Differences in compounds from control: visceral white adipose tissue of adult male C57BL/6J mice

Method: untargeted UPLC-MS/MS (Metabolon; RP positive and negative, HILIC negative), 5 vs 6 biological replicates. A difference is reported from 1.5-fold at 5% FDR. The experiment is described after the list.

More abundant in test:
Name	Fold change	q
Lauric acid	26x	2e-07
CAR 12:0	23x	9e-05
PC 14:0_16:0	10x	9e-05
Cer 32:1;O2	9x	2e-06
MG 14:0	8.8x	4e-05
PC 14:0_20:4	8.2x	0.007
Dodecanedioic acid	7.5x	0.0001
FA 12:1	6x	9e-05
SM 18:1;O2/14:0 or SM 16:1;O2/16:0	5.5x	5e-06
Myristic acid	4.7x	2e-05
DG 14:0_18:1 or DG 16:0_16:1	4.5x	0.0003
CAR 14:0	3.8x	0.01
2-Oxoglutaric acid	3.8x	0.05
DG 14:0_18:2	3.6x	0.002
Capric acid	3.4x	0.003
DG 32:1	3.4x	0.004
FA 14:1	3x	9e-05
2-Hydroxyglutaric acid	2.9x	0.0004
3-Hydroxyoctanoic acid	2.9x	0.05
Mead acid	2.7x	0.02
DG 18:1_20:4	2.4x	0.04
3-Hydroxybutyric acid	2.4x	0.003
MG 16:1	2x	0.02
CAR 4:0;OH	1.8x	0.03
1-Methylhistamine	1.7x	0.03

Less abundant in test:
Metabolite	Fold change	q
DG 18:2_18:3	5.5x	0.003
DG 18:2_18:2	5.4x	0.006
LPI 18:2	3.8x	0.007
PE 18:2_18:2	3.2x	0.005
Trimethylamine N-oxide	2.9x	0.006
PC 18:2_18:3	2.6x	0.01
delta-Tocopherol	2.5x	0.01
PE P-18:0/18:2	2.3x	0.02
PE P-16:0/18:2	2.2x	0.01
FA 18:3	2.2x	0.007
PE P-16:0/18:1	2.2x	0.002
1,5-Anhydroglucitol	2.2x	0.002
FA 16:3	2.1x	0.01
SM 37:1;O2	2x	0.006
PE 18:1_22:6	2x	0.007
Ergothioneine	1.9x	0.01
PC 18:2_18:2	1.9x	0.02
PE 18:1_18:2	1.8x	0.009
LPE 18:2	1.8x	0.01
LPC 18:2	1.7x	0.02

What differed: high-fat diet vs standard diet, wild type. Adult male C57BL/6J wild-type mice were fed either a purified high-fat diet or a standard grain-based chow, and visceral white adipose tissue was collected after a fasting-and-refeeding protocol. Metabolites were surveyed by untargeted liquid chromatography–tandem mass spectrometry.

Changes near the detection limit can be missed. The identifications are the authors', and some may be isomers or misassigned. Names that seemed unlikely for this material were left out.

The rises concentrate in medium-chain and myristoyl species: free lauric, capric and myristic acids, lauroylcarnitine, and phospholipids, diacylglycerols and sphingolipids with 14:0 chains. The falls are mostly lipids carrying linoleoyl and linolenoyl chains, along with trimethylamine N-oxide and 1,5-anhydroglucitol. Both groups of changes are likely to reflect, in part, what the two diets contain.